## LPC 15:0

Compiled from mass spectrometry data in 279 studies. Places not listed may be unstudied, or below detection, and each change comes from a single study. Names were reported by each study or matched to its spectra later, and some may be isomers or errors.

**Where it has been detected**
• blood serum (Homo sapiens): 35 studies
• blood serum (Mus musculus): 29 studies
• blood plasma (Homo sapiens): 24 studies
• liver (Mus musculus): 17 studies
• feces (Mus musculus): 16 studies
• blood serum (Rattus norvegicus): 16 studies
• blood plasma (Mus musculus): 10 studies
• feces (Homo sapiens): 8 studies
• colon contents (Mus musculus): 7 studies
• cecal contents (Mus musculus): 5 studies
• colon (Mus musculus): 5 studies
• blood plasma (Bos taurus): 4 studies
• blood serum (Bos taurus): 4 studies
• blood plasma (Rattus norvegicus): 3 studies
• rumen fluid (Bos taurus): 2 studies
• blood serum (Capra hircus): 2 studies
• cecal contents (Gallus gallus): 2 studies
• blood (Homo sapiens): 2 studies
• gastrocnemius muscle (Mus musculus): 2 studies
• heart (Mus musculus): 2 studies
• kidney (Mus musculus): 2 studies
• blood serum (Ovis aries): 2 studies
• cecal contents (Rattus norvegicus): 2 studies
• liver (Rattus norvegicus): 2 studies
• blood serum (Sus scrofa): 2 studies
• blood plasma (Sus scrofa): 2 studies
• colon contents (Sus scrofa): 2 studies
• intestinal contents (Acrossocheilus fasciatus): 1 study
• liver (Aquarana catesbeiana): 1 study
• milk (Bos grunniens): 1 study
• jejunum (Bos grunniens): 1 study
• jejunum (Bos grunniens with Escherichia coli): 1 study
• jejunum (Bos grunniens with Escherichia coli with Pediococcus pentosaceus): 1 study
• feces (Bos taurus): 1 study
• rectal contents (Bos taurus): 1 study
• jejunal contents (Bos taurus): 1 study
• colostrum (Bos taurus): 1 study
• milk (Bos taurus): 1 study
• milk (Bubalus bubalis): 1 study
• young adult (Caenorhabditis elegans): 1 study
• milk (Camelus bactrianus): 1 study
• ovary (Canis lupus familiaris): 1 study
• blood serum (Canis lupus familiaris): 1 study
• blood plasma (Canis lupus familiaris): 1 study
• liver (Canis lupus familiaris): 1 study
• lung (Canis lupus familiaris): 1 study
• lung (Canis lupus familiaris with Toxocara canis): 1 study
• blood plasma (Capra hircus): 1 study
• rectal contents (Capra hircus): 1 study
• rumen fluid (Capra hircus): 1 study
• milk (Capra hircus): 1 study
• ovary (Capra hircus): 1 study
• uterus (Capra hircus): 1 study
• milk (Equus caballus): 1 study
• hepatopancreas (Eriocheir sinensis): 1 study
• blood serum (Felis catus): 1 study
• cecum (Gallus gallus): 1 study
• SiHa cells (Homo sapiens): 1 study
• Huh7 cells (Homo sapiens): 1 study
• T47D cells (Homo sapiens): 1 study
• myometrium (Homo sapiens): 1 study
• colorectal tumor (Homo sapiens): 1 study
• HepG2 cells (Homo sapiens): 1 study
• aortic valve (Homo sapiens): 1 study
• HEK293T cells (Homo sapiens): 1 study
• HCT116 cells (Homo sapiens): 1 study
• skeletal muscle (Homo sapiens): 1 study
• heart left ventricle (Homo sapiens): 1 study
• HEK293 cells (Homo sapiens): 1 study
• diabetic foot ulcer (Homo sapiens with Staphylococcus aureus): 1 study
• saliva (Homo sapiens): 1 study
• HEC-1-B cells (Homo sapiens): 1 study
• tear fluid (Homo sapiens): 1 study
• synovial fluid (Homo sapiens): 1 study
• 786-O xenograft tumor (Homo sapiens with Mus musculus): 1 study
• biliary organoids (Homo sapiens): 1 study
• breast milk (Homo sapiens): 1 study
• podocytes (Homo sapiens): 1 study
• oropharynx (Homo sapiens): 1 study
• uterine fluid (Homo sapiens): 1 study
• meningioma (Homo sapiens): 1 study
• blood plasma (Homo sapiens with Plasmodium falciparum): 1 study
• milk (Homo sapiens): 1 study
• intestinal contents (Mus musculus): 1 study
• cecal contents (Mus musculus with Clostridioides difficile): 1 study
• lung (Mus musculus): 1 study
• hippocampus (Mus musculus): 1 study
• duodenal contents (Mus musculus): 1 study
• jejunal contents (Mus musculus): 1 study
• ileal contents (Mus musculus): 1 study
• enthesis interstitial fluid (Mus musculus): 1 study
• femur (Mus musculus): 1 study
• heart left ventricle (Mus musculus): 1 study
• hepatocellular carcinoma (Mus musculus): 1 study
• feces (Mus musculus with Limosilactobacillus fermentum): 1 study
• spleen B cells (Mus musculus): 1 study
• skeletal muscle (Mus musculus): 1 study
• skin (Mus musculus): 1 study
• brain (Mus musculus): 1 study
• C2C12 cells (Mus musculus): 1 study
• colorectal tumor (Mus musculus): 1 study
• colon contents (Mus musculus with Toxoplasma gondii): 1 study
• subcutaneous adipose tissue (Mus musculus): 1 study
• gut contents (Mus musculus): 1 study
• brown adipose tissue (Mus musculus): 1 study
• blood serum (Mus musculus with Babesia microti): 1 study
• articular cartilage (Mus musculus): 1 study
• ovary (Mytilus edulis): 1 study
• testis (Mytilus edulis): 1 study
• longissimus dorsi muscle (Oryctolagus cuniculus): 1 study
• abdominal aorta (Oryctolagus cuniculus): 1 study
• blood plasma (Ovis aries): 1 study
• rumen fluid (Ovis aries): 1 study
• colonic contents (Ovis aries): 1 study
• feces (Ovis aries): 1 study
• longissimus dorsi muscle (Ovis aries): 1 study
• milk (Ovis aries): 1 study
• feces (Rattus norvegicus): 1 study
• colon (Rattus norvegicus): 1 study
• esophagus (Rattus norvegicus): 1 study
• lung (Rattus norvegicus): 1 study
• myocardium (Rattus norvegicus): 1 study
• hippocampus (Rattus norvegicus): 1 study
• liver (Silurus meridionalis): 1 study
• endometrium (Sus scrofa): 1 study
• milk (Sus scrofa): 1 study
• feces (Trachemys scripta elegans): 1 study

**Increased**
• balloon-injury atherosclerosis vs sham operation — abdominal aorta of New Zealand white rabbits — 3.9x (n=6)
• constant light vs normal light, both on a Western diet — portal vein serum of mice with western diet-induced MASH — 3.4x (n=6)
• fecal microbiota transplantation vs control, in APP/PS1 mice — blood serum of 4-month-old APP/PS1 mice — 1.5x (n=4)
• Peptostreptococcus stomatis vs no bacterial intervention — colorectal tumours of AOM/DSS-treated female C57BL/6J mice — 2.5x (n=3)
• antibiotic treatment vs none, both PRV-infected (2 dpi) — feces of mice — 3.7x (n=4)
• modified 30% cellulose fiber diet vs regular diet — liver of young male C57BL/6J mice — 1.7x (n=5)
• 30% inulin fiber diet vs regular diet — liver of young male C57BL/6J mice — 1.5x (n=5)
• modified 30% inulin fiber diet vs regular diet — liver of young male C57BL/6J mice — 1.6x (n=5)
• high-fat diet vs control diet — liver of male ICR mice — 2.4x (n=6)

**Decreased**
• high-fat high-fructose diet vs basal diet (10 weeks) — blood plasma of male Sprague-Dawley rats — 1.9x (n=6)
• FH-deficient RCC vs no-tumor controls — human blood plasma — 3.5x (n=10)
• FH-deficient RCC vs FH-wildtype RCC — human blood plasma — 3.8x (n=10)
• traumatic intracerebral hemorrhage vs controls — human blood serum — 2.2x (n=10)
• high-fat diet vs normal diet, both with LPS — blood serum of LPS-treated mice — 2.3x (n=6)
• carbapenem-susceptible K. pneumoniae sepsis vs culture-negative sepsis — serum of adult sepsis patients — 1.5x (n=15)
• chronic kidney disease vs healthy — human serum — 1.5x (n=9)
• forced-swimming fatigue vs normal control — serum of Sprague-Dawley rats — 2.5x (n=3)
• high-dose shengxian decoction vs untreated, both with doxorubicin-induced heart failure — blood serum of Sprague Dawley rats — 1.5x (n=8)
• fatal vs asymptomatic COVID-19 — serum of adult COVID-19 patients without major comorbidities — 1.6x (n=16)
• chronic hepatitis B immune tolerant phase vs healthy — human blood serum — 1.6x (n=18)
• brown adipocyte-like differentiation (96 h) vs undifferentiated, wild type — mouse C2C12 cells — 2.5x (n=3)
• DSS-induced colitis vs healthy control — cecal contents of C57 mice — 2x (n=8)
• chronic restraint stress vs no stress — caecal contents of male rats — 2.2x (n=6)
• acute Toxoplasma gondii ME49 infection (day 10) vs PBS-gavaged uninfected — colonic contents of female C57BL/6J mice — 2x (n=6)
• cefaclor exposure vs no antibiotic — feces of male C57BL/6J mice — 1.7x (n=10)
• simvastatin (2 h) vs DMSO vehicle — human Hep-G2 hepatoblastoma cells — 2.6x (n=4)
• antimycin A (2 h) vs DMSO vehicle — human Hep-G2 hepatoblastoma cells — 1.6x (n=4)
• female vs male, both XX sex chromosomes — liver of mice — 1.6x (n=10)